## TG 18:1_22:5_22:6

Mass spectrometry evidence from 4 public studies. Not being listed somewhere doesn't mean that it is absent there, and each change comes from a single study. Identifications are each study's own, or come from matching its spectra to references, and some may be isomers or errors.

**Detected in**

- liver (Mus musculus) — 2 studies
- kidney marrow (Danio rerio) — 1 study
- blood plasma (Mus musculus) — 1 study